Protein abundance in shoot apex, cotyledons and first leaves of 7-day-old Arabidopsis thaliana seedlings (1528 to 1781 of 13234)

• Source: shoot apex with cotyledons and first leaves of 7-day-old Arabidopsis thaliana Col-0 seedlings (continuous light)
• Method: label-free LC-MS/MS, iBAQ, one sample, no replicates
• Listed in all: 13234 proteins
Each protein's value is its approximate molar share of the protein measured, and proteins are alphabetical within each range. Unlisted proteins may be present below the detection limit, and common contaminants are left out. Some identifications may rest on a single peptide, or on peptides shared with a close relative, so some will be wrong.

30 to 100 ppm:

| Gene | Accession | Protein name |
| --- | --- | --- |
| ABCF1 | Q9FJH6 | ABC transporter F family member 1 |
| ACS | B9DGD6 | Acetyl-coenzyme A synthetase, chloroplastic/glyoxysomal |
| ACX1 | O65202 | Peroxisomal acyl-coenzyme A oxidase 1 |
| AGT2 | Q940M2 | Alanine--glyoxylate aminotransferase 2 homolog 1, mitochondrial |
| ALDH10A9 | Q9STS1 | Aminoaldehyde dehydrogenase ALDH10A9, peroxisomal |
| ALY1 | Q8L773 | THO complex subunit 4A |
| APG3 | Q8RX79 | Peptide chain release factor APG3, chloroplastic |
| APK1 | Q43295 | Adenylyl-sulfate kinase 1, chloroplastic |
| APP2 | Q8RY11 | Aminopeptidase P2 |
| ASB2 | Q9FJM5 | Anthranilate synthase beta subunit 2, chloroplastic |
| At1g07440 | P0DKI3 | Tropinone reductase homolog At1g07440 |
| At1g11930 | AT1G11930 | Pyridoxal phosphate homeostasis protein |
| At1g15730 | AT1G15730 | At1g15730/F7H2_7 |
| At1g18060 | AT1G18060 | Uncharacterized protein |
| AT1G20225 | AT1G20225 |  |
| At1g21065 | AT1G21065 | Uncharacterized protein At1g21065 |
| At1g26850 | B9DFI7 | Probable methyltransferase PMT2 |
| At1g33811 | Q8L5Z1 | GDSL esterase/lipase At1g33811 |
| At1g57770 | AT1G57770 | FAD/NAD(P)-binding oxidoreductase family protein |
| At1g60000 | AT1G60000 | AT1G60000 protein |
| At1g62780 | AT1G62780 | Dimethylallyl, adenosine tRNA methylthiotransferase |
| At1g65270 | AT1G65270 | ER membrane protein complex subunit 10 |
| At1g66130 | AT1G66130 | NAD(P)-binding Rossmann-fold superfamily protein |
| At1g75680 | Q8LCP6 | Endoglucanase 10 |
| At1g76010 | AT1G76010 | Uncharacterized protein At1g76010 |
| At1g77060 | O49290 | Carboxyvinyl-carboxyphosphonate phosphorylmutase, chloroplastic |
| At1g78820 | Q9ZVA1 | EP1-like glycoprotein 1 |
| At1g80030 | AT1G80030 | AT1G80030 protein |
| At2g14880 | AT2G14880 | DM2 domain-containing protein |
| At2g17340 | Q949P3 | Damage-control phosphatase At2g17340 |
| At2g17695 | Q8GXB1 | UPF0548 protein At2g17695 |
| At2g18110 | Q9SI20 | Elongation factor 1-delta 2 |
| At2g20690 | AT2G20690 | Riboflavin synthase |
| At2g21620 | AT2G21620 | (thale cress) hypothetical protein |
| At2g24420 | AT2G24420 | AT2G24420 protein |
| At2g32240 | AT2G32240 | At2g32240/F22D22.1 |
| At2g34250 | AT2G34250 | AT2G34250 protein |
| At2g34700 | AT2G34700 | Pollen Ole e 1 allergen and extensin family protein |
| At2g35010 | O64764 | Thioredoxin O1, mitochondrial |
| At2g35040 | AT2G35040 | MGS-like domain-containing protein |
| At2g35810 | AT2G35810 | Ureidoglycolate hydrolase |
| At2g36835 | AT2G36835 | (thale cress) hypothetical protein |
| At2g45640 | O64644 | Histone deacetylase complex subunit SAP18 |
| At3g03920 | Q8VZT0 | Putative H/ACA ribonucleoprotein complex subunit 1-like protein 1 |
| At3g07680 | Q9S7M9 | Transmembrane emp24 domain-containing protein p24beta2 |
| At3g11230 | Q9C777 | Protein yippee-like At3g11230 |
| At3g13860 | Q93ZM7 | Chaperonin CPN60-like 2, mitochondrial |
| At3g17940 | AT3G17940 | Aldose 1-epimerase |
| At3g22845 | Q9LIL4 | Transmembrane emp24 domain-containing protein p24beta3 |
| At3g32930 | AT3G32930 | 6,7-dimethyl-8-ribityllumazine synthase |
| At3g44330 | AT3G44330 | Nicalin |
| At3g56290 | AT3G56290 | GATA-type transcription activator N-terminal domain-containing protein |
| At3g57050 | P53780 | Cystathionine beta-lyase, chloroplastic |
| At3g57890 | AT3G57890 | TBCC domain-containing protein 1 |
| At3g59840 | AT3G59840 | Allyl alcohol dehydrogenase-like protein |
| AT3G59870 | AT3G59870 |  |
| AT3G61820 | AT3G61820 |  |
| At4g05400 | AT4G05400 | At4g05400 |
| At4g13360 | Q9T0K7 | 3-hydroxyisobutyryl-CoA hydrolase-like protein 3, mitochondrial |
| AT4G17100 | AT4G17100 |  |
| At4g17830 | Q9C5C4 | Acetylornithine deacetylase |
| At4g18030 | Q94EJ6 | Probable methyltransferase PMT14 |
| At4g18440 | AT4G18440 | Adenylosuccinate lyase |
| At4g21580 | AT4G21580 | Enoyl reductase (ER) domain-containing protein |
| At4g29870 | AT4G29870 | At4g29870 |
| At4g30140 | Q9SZW7 | GDSL esterase/lipase At4g30140 |
| At4g33760 | F4JJT9 | Aspartate--tRNA ligase, chloroplastic/mitochondrial |
| AT5G08540 | AT5G08540 |  |
| At5g11420 | Q9LYE7 | BIIDXI-like protein At5g11420 |
| At5g11560 | AT5G11560 | ER membrane protein complex subunit 1 |
| At5g15320 | AT5G15320 | ATP synthase E chain |
| AT5G19290 | AT5G19290 |  |
| At5g21060 | AT5G21060 | Homoserine dehydrogenase |
| At5g35170 | Q8VYL1 | Adenylate kinase 5, chloroplastic |
| At5g35970 | AT5G35970 | AT5G35970 protein |
| At5g40450 | AT5G40450 | Uncharacterized protein At5g40450 |
| AT5G42070 | AT5G42070 |  |
| AT5G43960 | AT5G43960 |  |
| At5g45170 | AT5G45170 | Haloacid dehalogenase-like hydrolase (HAD) superfamily protein |
| At5g46580 | Q9LS25 | Pentatricopeptide repeat-containing protein At5g46580, chloroplastic |
| At5g47840 | Q9FIJ7 | Adenylate kinase 2, chloroplastic |
| At5g48220 | AT5G48220 | indole-3-glycerol-phosphate synthase |
| At5g48790 | AT5G48790 | LOW PSII ACCUMULATION protein (DUF1995) |
| At5g53140 | Q94AT1 | Probable protein phosphatase 2C 76 |
| At5g53850 | Q9FN41 | Probable bifunctional methylthioribulose-1-phosphate dehydratase/enolase-phosphatase E1 |
| AT5G54760 | AT5G54760 |  |
| At5g56260 | Q9FH13 | Putative 4-hydroxy-4-methyl-2-oxoglutarate aldolase 3 |
| At5g58490 | AT5G58490 | NAD-dependent epimerase/dehydratase domain-containing protein |
| AT5G59613 | AT5G59613 |  |
| At5g66470 | Q8VZ74 | GTPase ERA-like, chloroplastic |
| ATSEH | AT2G26740 |  |
| BETAB-AD | Q9SUS3 | Beta-adaptin-like protein B |
| BFRUCT4 | Q39041 | Acid beta-fructofuranosidase 4, vacuolar |
| BGLU26 | O64883 | Beta-glucosidase 26, peroxisomal |
| CAS1 | P38605 | Cycloartenol synthase |
| CCaP1 | Q9SXE9 | Cytosolic calcium-binding protein 1 |
| CHL | Q9STS7 | Chloroplastic lipocalin |
| CKA4 | O64816 | Casein kinase II subunit alpha-4, chloroplastic |
| CLB | Q9LEX1 | Calcium-dependent lipid-binding protein |
| CLH1 | O22527 | Chlorophyllase-1 |
| CLPR1 | Q9XJ35 | ATP-dependent Clp protease proteolytic subunit-related protein 1, chloroplastic |
| CML27 | Q9LE22 | Probable calcium-binding protein CML27 |
| CORI3 | Q9SUR6 | Cystine lyase CORI3 |
| CPFTSY | O80842 | Cell division protein FtsY homolog, chloroplastic |
| CRR6 | O82258 | Protein CHLORORESPIRATORY REDUCTION 6, chloroplastic |
| CSE | Q9C942 | Caffeoylshikimate esterase |
| CSP1 | O65639 | Cold shock protein 1 |
| CUT1 | Q9XF43 | 3-ketoacyl-CoA synthase 6 |
| CYC1-1 | Q9LK29 | Cytochrome c1 1, heme protein, mitochondrial |
| CYN | O22683 | Cyanate hydratase |
| CYP19-4 | Q8LDP4 | Peptidyl-prolyl cis-trans isomerase CYP19-4 |
| CYP26-2 | F4HTT6 | Peptidyl-prolyl cis-trans isomerase CYP26-2, chloroplastic |
| CYP706A6 | AT4G12320 |  |
| CYP84A1 | Q42600 | Cytochrome P450 84A1 |
| DAAT | Q8L493 | D-amino-acid transaminase, chloroplastic |
| DCR | Q9FF86 | BAHD acyltransferase DCR |
| DIR20 | Q9C891 | Dirigent protein 20 |
| DPE1 | Q9LV91 | 4-alpha-glucanotransferase DPE1, chloroplastic/amyloplastic |
| DRG3 | Q9SVA6 | Developmentally-regulated G-protein 3 |
| DRP2B | Q9LQ55 | Dynamin-2B |
| DUT | Q9STG6 | Deoxyuridine 5'-triphosphate nucleotidohydrolase |
| ECI3 | O23300 | Enoyl-CoA delta isomerase 3 |
| EGY2 | Q9FFK3 | Probable zinc metalloprotease EGY2, chloroplastic |
| EIF2B | Q41969 | Eukaryotic translation initiation factor 2 subunit beta |
| ENO1 | Q9C9C4 | Enolase 1, chloroplastic |
| ENODL13 | Q8LC95 | Early nodulin-like protein 13 |
| ERD14 | P42763 | Dehydrin ERD14 |
| EXPA6 | Q38865 | Expansin-A6 |
| FAD7 | P46310 | sn-2 acyl-lipid omega-3 desaturase (ferredoxin), chloroplastic |
| FAP3 | Q9C8L2 | Fatty-acid-binding protein 3, chloroplastic |
| FDH | Q570B4 | 3-ketoacyl-CoA synthase 10 |
| FER1 | Q39101 | Ferritin-1, chloroplastic |
| FKBP15-2 | Q38936 | Peptidyl-prolyl cis-trans isomerase FKBP15-2 |
| FKBP20-2 | Q0WRJ7 | Peptidyl-prolyl cis-trans isomerase FKBP20-2, chloroplastic |
| FLN1 | Q9M394 | Fructokinase-like 1, chloroplastic |
| FSD2 | Q9LU64 | Superoxide dismutase [Fe] 2, chloroplastic |
| FTSH11 | Q9FGM0 | ATP-dependent zinc metalloprotease FTSH 11, chloroplastic/mitochondrial |
| FUM2 | Q9FI53 | Fumarate hydratase 2 |
| FYPP3 | Q9LHE7 | Phytochrome-associated serine/threonine-protein phosphatase 3 |
| GAMMACA1 | Q9FWR5 | Gamma carbonic anhydrase 1, mitochondrial |
| GC1 | Q9SJU9 | Epimerase family protein SDR39U1 homolog, chloroplastic |
| GET3B | A1L4Y1 | ATPase GET3B |
| GGCT2;3 | Q84QC1 | Gamma-glutamylcyclotransferase 2-3 |
| GHS1 | AT3G27160 |  |
| GNAT8 | Q9ZV06 | GCN5-related N-acetyltransferase 8 |
| GRXS14 | Q84Y95 | Monothiol glutaredoxin-S14, chloroplastic |
| GSTU17 | Q9FUS8 | Glutathione S-transferase U17 |
| GSTU27 | Q9LZG7 | Glutathione S-transferase U27 |
| GUN4 | Q9LX31 | Tetrapyrrole-binding protein, chloroplastic |
| GYRA | Q9CAF6 | DNA gyrase subunit A, chloroplastic/mitochondrial |
| HACL | Q9LF46 | 2-hydroxyacyl-CoA lyase |
| HDT1 | Q9FVE6 | Histone deacetylase HDT1 |
| HDT2 | Q56WH4 | Histone deacetylase HDT2 |
| HDT4 | Q9M4T3 | Histone deacetylase HDT4 |
| HIPP09 | Q9FLU5 | Heavy metal-associated isoprenylated plant protein 9 |
| HISN2 | O82768 | Histidine biosynthesis bifunctional protein hisIE, chloroplastic |
| HMGS | P54873 | Hydroxymethylglutaryl-CoA synthase |
| IPMS1 | Q9LPR4 | 2-isopropylmalate synthase 1, chloroplastic |
| ISS1 | Q9C969 | Aromatic aminotransferase ISS1 |
| KDSA1 | Q9AV97 | 2-dehydro-3-deoxyphosphooctonate aldolase 1 |
| LACS1 | O22898 | Long chain acyl-CoA synthetase 1 |
| LGALDH | O81884 | L-galactose dehydrogenase |
| LIL3.1 | Q9SYX1 | Light-harvesting complex-like protein 3 isotype 1, chloroplastic |
| LSM3B | Q9C6K5 | Sm-like protein LSM3B |
| MAP1D | Q9FV50 | Methionine aminopeptidase 1D, chloroplastic/mitochondrial |
| MDAR4 | Q9LK94 | Monodehydroascorbate reductase 4, peroxisomal |
| MED9 | Q8RWA2 | Mediator of RNA polymerase II transcription subunit 9 |
| MES10 | Q8S9K8 | Methylesterase 10 |
| MFP2 | Q9ZPI5 | Peroxisomal fatty acid beta-oxidation multifunctional protein MFP2 |
| MIRO1 | Q8RXF8 | Mitochondrial Rho GTPase 1 |
| MPC1 | Q949R9 | Mitochondrial pyruvate carrier 1 |
| MRS2-11 | Q058N4 | Magnesium transporter MRS2-11, chloroplastic |
| MRSA2 | Q9LY15 | Peptide methionine sulfoxide reductase A2 |
| MSI4 | O22607 | WD-40 repeat-containing protein MSI4 |
| MURE | F4I3P9 | UDP-N-acetylmuramoyl-L-alanyl-D-glutamate--2,6-diaminopimelate ligase MurE homolog, chloroplastic |
| MVD1 | O23722 | Diphosphomevalonate decarboxylase MVD1, peroxisomal |
| NAD-ME1 | Q9SIU0 | NAD-dependent malic enzyme 1, mitochondrial |
| ndhA | Q37165 | NAD(P)H-quinone oxidoreductase subunit 1, chloroplastic |
| ndhF | P56752 | NAD(P)H-quinone oxidoreductase subunit 5, chloroplastic |
| ndhS | Q9T0A4 | NAD(P)H-quinone oxidoreductase subunit S, chloroplastic |
| NFS2 | Q93WX6 | Cysteine desulfurase 1, chloroplastic |
| NSF | Q9M0Y8 | Vesicle-fusing ATPase |
| NSP5 | Q93XW5 | Thiohydroximate-O-sulfate sulfur/sulfate-lyase (nitrile-forming) NSP5 |
| OVA2 | Q8RXK8 | Isoleucine--tRNA ligase, chloroplastic/mitochondrial |
| OVA5 | Q9LJE2 | Lysine--tRNA ligase, chloroplastic/mitochondrial |
| OVA9 | Q8W4F3 | Glutamine--tRNA ligase, cytoplasmic |
| OXP1 | Q9FIZ7 | 5-oxoprolinase 1 |
| P2 | Q39173 | NADP-dependent alkenal double bond reductase P2 |
| P5CSB | P54888 | Delta-1-pyrroline-5-carboxylate synthase B |
| PBD1 | O23714 | Proteasome subunit beta type-2-A |
| PDF1 | Q9S728 | Protodermal factor 1 |
| PER31 | Q9LHA7 | Peroxidase 31 |
| PEX11D | O80845 | Peroxisomal membrane protein 11D |
| PFD2 | Q9LJ98 | Prefoldin subunit 2 |
| PHB1 | O49460 | Prohibitin-1, mitochondrial |
| PHB2 | Q9ZNT7 | Prohibitin-2, mitochondrial |
| PHB6 | Q9SIL6 | Prohibitin-6, mitochondrial |
| PIP1-1 | P61837 | Aquaporin PIP1-1 |
| PNSB5 | Q9FG89 | Photosynthetic NDH subunit of subcomplex B 5, chloroplastic |
| PPC3-1.2 | Q9SIU8 | Probable protein phosphatase 2C 20 |
| PPOX2 | Q8S9J1 | Protoporphyrinogen oxidase 2, chloroplastic/mitochondrial |
| PPT1 | Q8RXN3 | Phosphoenolpyruvate/phosphate translocator 1, chloroplastic |
| PRA1B2 | Q9SIY7 | PRA1 family protein B2 |
| PTAC10 | F4JF21 | Protein PLASTID TRANSCRIPTIONALLY ACTIVE 10 |
| PTAC12 | F4IHY7 | Protein PLASTID TRANSCRIPTIONALLY ACTIVE 12, chloroplastic |
| PTAC14 | Q84JF5 | Protein PLASTID TRANSCRIPTIONALLY ACTIVE 14 |
| PTP1 | O82656 | Protein-tyrosine-phosphatase PTP1 |
| PUB6 | O48700 | U-box domain-containing protein 6 |
| PUR5 | Q05728 | Phosphoribosylformylglycinamidine cyclo-ligase, chloroplastic |
| RABA1C | Q9FK68 | Ras-related protein RABA1c |
| RACK1B | Q9C4Z6 | Small ribosomal subunit protein RACK1y |
| RANGAP1 | Q9LE82 | RAN GTPase-activating protein 1 |
| RBG5 | Q9C909 | Glycine-rich RNA-binding protein 5, mitochondrial |
| RD21B | Q9FMH8 | Probable cysteine protease RD21B |
| RGP1 | Q9SRT9 | UDP-arabinopyranose mutase 1 |
| RICE1 | Q9SF21 | Protein RISC-INTERACTING CLEARING 3'-5' EXORIBONUCLEASE 1 |
| RPL18AC | Q9LUD4 | Large ribosomal subunit protein eL20x |
| RPL31B | Q9STR1 | Large ribosomal subunit protein eL31y |
| rpl33 | P56796 | Large ribosomal subunit protein bL33c |
| RPL36AA | O23290 | Large ribosomal subunit protein eL42z/eL42y |
| RPN7 | Q93Y35 | 26S proteasome non-ATPase regulatory subunit 6 homolog |
| rpoB | P50546 | DNA-directed RNA polymerase subunit beta |
| rpoC1 | P56763 | DNA-directed RNA polymerase subunit beta' |
| RPS15AD | Q9LX88 | Small ribosomal subunit protein uS8x |
| RSZ21 | O81127 | Serine/arginine-rich splicing factor RSZ21 |
| SAMC1 | Q94AG6 | S-adenosylmethionine carrier 1, chloroplastic/mitochondrial |
| SAR1B | Q01474 | Small COPII coat GTPase SAR1B |
| SCPL34 | Q0WPR4 | Serine carboxypeptidase-like 34 |
| SCPL35 | Q9LEY1 | Serine carboxypeptidase-like 35 |
| SDH5 | Q9SX77 | Succinate dehydrogenase subunit 5, mitochondrial |
| SEC23F | Q8VXX0 | Protein transport protein SEC23 F |
| SFR2 | Q93Y07 | Galactolipid galactosyltransferase SFR2, chloroplastic |
| SG1 | Q9LS48 | protein SLOW GREEN 1, chloroplastic |
| SKL2 | O82290 | Probable inactive shikimate kinase like 2, chloroplastic |
| SOT18 | Q9C9C9 | Cytosolic sulfotransferase 18 |
| STN7 | Q9S713 | Serine/threonine-protein kinase STN7, chloroplastic |
| TATA | Q9LKU2 | Sec-independent protein translocase protein TATA, chloroplastic |
| TGG3 | Q3E8E5 | Putative myrosinase 3 |
| TIC100 | Q8LPR8 | Protein TIC 100 |
| TIC214 | P56785 | Protein TIC 214 |
| TIC32 | A2RVM0 | Short-chain dehydrogenase TIC 32, chloroplastic |
| TIC56 | Q7Y1W1 | Protein TIC 56, chloroplastic |
| TPS7 | Q9LMI0 | Probable alpha,alpha-trehalose-phosphate synthase [UDP-forming] 7 |
| U2AF35A | Q9S709 | Splicing factor U2af small subunit A |
| UBP13 | Q84WU2 | Ubiquitin C-terminal hydrolase 13 |
| UBP6 | Q949Y0 | Ubiquitin carboxyl-terminal hydrolase 6 |
| UGT74C1 | Q9SKC1 | UDP-glycosyltransferase 74C1 |
| UGT89C1 | Q9LNE6 | Flavonol 7-O-rhamnosyltransferase |
| UVR8 | Q9FN03 | Ultraviolet-B receptor UVR8 |
| VHA-D | Q9XGM1 | V-type proton ATPase subunit D |
| WLIM1 | Q94JX5 | LIM domain-containing protein WLIM1 |
| XK2 | Q949W8 | Xylulose kinase 2 |
| XYLA | Q9FKK7 | Xylose isomerase |
| YCF54 | Q9LVM3 | Protein YCF54, chloroplastic |